# Nicotinamide riboside

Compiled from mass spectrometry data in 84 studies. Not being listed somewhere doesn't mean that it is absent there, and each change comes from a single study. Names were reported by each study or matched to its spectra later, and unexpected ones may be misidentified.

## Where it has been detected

  blood serum (Mus musculus): 7 studies
  liver (Mus musculus): 6 studies
  urine (Homo sapiens): 4 studies
  feces (Homo sapiens): 4 studies
  blood serum (Homo sapiens): 3 studies
  breast milk (Homo sapiens): 3 studies
  head (Drosophila melanogaster): 2 studies
  blood plasma (Homo sapiens): 2 studies
  cecal contents (Mus musculus): 2 studies
  blood plasma (Mus musculus): 2 studies
  feces (Mus musculus): 2 studies
  quadriceps muscle (Mus musculus): 2 studies
  brain (Mus musculus): 2 studies
  grain (Oryza sativa): 2 studies
  cultured cells (Saccharomyces cerevisiae): 2 studies
  salivary gland (Aedes aegypti): 1 study
  leaf (Amaranthus caudatus): 1 study
  seed (Amaranthus caudatus): 1 study
  leaf (Amaranthus cruentus): 1 study
  leaf (Amaranthus hypochondriacus): 1 study
  seed (Amaranthus hypochondriacus): 1 study
  jejunum (Bos grunniens): 1 study
  jejunum (Bos grunniens with Escherichia coli): 1 study
  jejunum (Bos grunniens with Escherichia coli with Pediococcus pentosaceus): 1 study
  milk (Bos taurus): 1 study
  cultured cells (Candida glabrata): 1 study
  intestinal contents (Cyprinus carpio): 1 study
  whole body (Drosophila melanogaster): 1 study
  feces (Felis catus): 1 study
  colostrum (Homo sapiens): 1 study
  HK-2 cells (Homo sapiens): 1 study
  HepG2 cells (Homo sapiens): 1 study
  HEK293 cells (Homo sapiens): 1 study
  bronchial epithelial lining fluid (Homo sapiens): 1 study
  sputum (Homo sapiens): 1 study
  Ramos cells (Homo sapiens): 1 study
  PC-3M cells (Homo sapiens): 1 study
  skin (Homo sapiens): 1 study
  patient-derived xenograft tumor (Homo sapiens with Mus musculus): 1 study
  breast tumor (Homo sapiens): 1 study
  meconium (Homo sapiens): 1 study
  SCC13 cells (Homo sapiens): 1 study
  MCF-7 cells (Homo sapiens): 1 study
  MDA-MB-231 cells (Homo sapiens): 1 study
  glioblastoma xenograft (Homo sapiens with Mus musculus): 1 study
  pancreas (Homo sapiens): 1 study
  Panc 10.05 cells (Homo sapiens): 1 study
  ISE6 cells (Ixodes scapularis): 1 study
  ISE6 cells (Ixodes scapularis with Anaplasma phagocytophilum): 1 study
  ISE6 cells (Ixodes scapularis with Borrelia burgdorferi): 1 study
  ISE6 cells (Ixodes scapularis with Rickettsia buchneri): 1 study
  cultured cells (Klebsiella pneumoniae): 1 study
  cultured cells (Komagataella phaffii): 1 study
  colon (Macaca fascicularis): 1 study
  seed (Medicago truncatula): 1 study
  MSIE cells (Mus musculus): 1 study
  lung (Mus musculus): 1 study
  liver tumor (Mus musculus): 1 study
  J2 macrophages (Mus musculus): 1 study
  J2 macrophages (Mus musculus with Cowpox virus): 1 study
  lens fiber cells (Mus musculus): 1 study
  epididymal white adipose tissue (Mus musculus): 1 study
  skeletal muscle (Mus musculus): 1 study
  visceral white adipose tissue (Mus musculus): 1 study
  prostate (Mus musculus): 1 study
  placenta (Mus musculus): 1 study
  fetal serum (Mus musculus): 1 study
  cerebral cortex (Mus musculus): 1 study
  embryonic fibroblasts (Mus musculus): 1 study
  striatum (Mus musculus): 1 study
  heart (Mus musculus): 1 study
  kidney (Mus musculus): 1 study
  longissimus dorsi muscle (Oryctolagus cuniculus): 1 study
  liver (Rattus norvegicus): 1 study
  cecal content (Rattus norvegicus): 1 study
  blood serum (Sus scrofa): 1 study
  heart (Sus scrofa): 1 study
  leaf (Vitis vinifera): 1 study

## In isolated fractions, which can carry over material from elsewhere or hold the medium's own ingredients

  cultured cells, culture medium (Akkermansia muciniphila): 1 study
  Ect1/E6E7 cells, culture medium (Homo sapiens): 1 study
  End1/E6E7 cells, culture medium (Homo sapiens): 1 study
  End1/E6E7 cells, culture medium (Homo sapiens with Gardnerella vaginalis): 1 study
  End1/E6E7 cells, culture medium (Homo sapiens with Lactobacillus crispatus): 1 study
  VK2/E6E7 cells, culture medium (Homo sapiens): 1 study
  VK2/E6E7 cells, culture medium (Homo sapiens with Lactobacillus crispatus): 1 study
  cultured cells, culture medium (Lactobacillus crispatus): 1 study
  cultured cells, culture medium (Morganella morganii): 1 study
  cultured cells, culture medium (Proteus mirabilis): 1 study
  cultured cells, culture medium (Providencia stuartii): 1 study
  cultured cells, culture medium (Staphylococcus aureus): 1 study

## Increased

  1 mM L-asparagine vs unsupplemented, both ASN2 deletion [Candida glabrata cells cultured in DMEM for 3 h]: 1.6x (n=6)
  hd4 mutant vs wild type [dehusked grain of Hassawi red rice (Oryza sativa)]: 3.5x (n=3)
  multiplex Hd2/Hd4/Hd5/GS3/GN1a/Sd1 mutant vs wild type [dehusked grain of Hassawi red rice (Oryza sativa)]: 3.1x (n=3)
  intraperitoneal nicotinamide riboside (500 mg/kg daily, 6 days) vs PBS [heart of male C57BL/6J mice]: 70x (n=6)
  ErbB2 knock-in plus ERRα knockout vs wild type [hearts of 15-week-old male FVB mice]: 1.6x (n=8)
  cowpox virus infection (MOI 0.5, 24 h) vs uninfected [immortalized mouse J2 macrophages]: 1.9x (n=6)
  oral nicotinamide riboside vs equimolar nicotinamide, averaged over a 0.25-12 h time course [liver of male C57BL/6J mice]: 6x (n=22)
  oral nicotinamide riboside vs equimolar nicotinic acid, averaged over a 0.25-12 h time course [liver of male C57BL/6J mice]: 10x (n=22)
  yogurt (fermented) vs non-fermented milk [lyophilized dairy products made from cow's milk]: quantified only in yogurt (n=5)
  Hi-MYC vs wild type, both on control diet [dorsolateral prostate lobes of 24-week-old FVB mice]: 4.8x (n=6)
  Hi-MYC vs wild type, both on high-fat diet [dorsolateral prostate lobes of 24-week-old FVB mice]: 5.8x (n=6)
  clenbuterol (5 days) vs regular water, both overnight fasted [quadriceps muscle of adult male C57BL/6NTac mice]: 2.9x (n=7)
  oligomycin (1 µM overnight) vs untreated, wild type [human Ramos Burkitt lymphoma cells]: 3.8x (n=4)
  oligomycin (1 µM overnight) vs untreated, BCR knockout [human Ramos Burkitt lymphoma cells]: 3.7x (n=4)

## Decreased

  antibiotic treatment vs untreated [feces of female C57BL/6J mice]: quantified only in control (n=8)
  fumin mutant vs iso31 control [heads of mixed-sex adult Drosophila melanogaster on the iso31 background]: 6.7x (n=5)
  unilateral ureteral obstruction (14 days) vs sham, Insig1 flox/flox controls [left kidneys of male C57BL/6J mice]: 2.6x (n=5)
  unilateral ureteral obstruction (14 days) vs sham, proximal tubule Insig1 knockout [left kidneys of male C57BL/6J mice]: 24x (n=5)
  esca asymptomatic leaves vs healthy vines [leaves of field-grown Vitis vinifera 'Malvasia Fina' vines]: 1.9x (n=6)
  esca scorched leaves vs healthy vines [leaves of field-grown Vitis vinifera 'Malvasia Fina' vines]: 2.2x (n=6)
  esca scorched vs chlorotic leaves [leaves of field-grown Vitis vinifera 'Malvasia Fina' vines]: 1.8x (n=6)
  KMT9α siRNA knockdown vs control siRNA (72 h) [human PC-3M prostate cancer cells]: 10x (n=6)
  acute wound edge day 1 vs unwounded skin [skin biopsies from the lower leg of older human adults]: 2x (n=13)
  acute wound edge day 7 vs unwounded skin [skin biopsies from the lower leg of older human adults]: 2.7x (n=13)
  chronic venous ulcer edge vs unwounded skin [skin biopsies from the lower leg of older human adults]: 23x (n=9)